# 3-Methylindole

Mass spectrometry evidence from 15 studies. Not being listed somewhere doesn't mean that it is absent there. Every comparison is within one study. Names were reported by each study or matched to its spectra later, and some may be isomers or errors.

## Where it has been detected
• feces (Homo sapiens)  6 studies
• rumen fluid (Bos taurus)  3 studies
• feces (Sus scrofa)  2 studies
• rectal contents (Capra hircus)  1 study
• saliva (Homo sapiens)  1 study
• feces (Mus musculus)  1 study
• feces (Panthera tigris altaica)  1 study

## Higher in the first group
• rumen fluid of lactating Holstein cows vs rumen fluid of Holstein growing heifers | lactating cows vs growing heifers, normal period | 10-fold (n=6)

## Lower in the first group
• human feces | infants vs their mothers | 20-fold (n=65)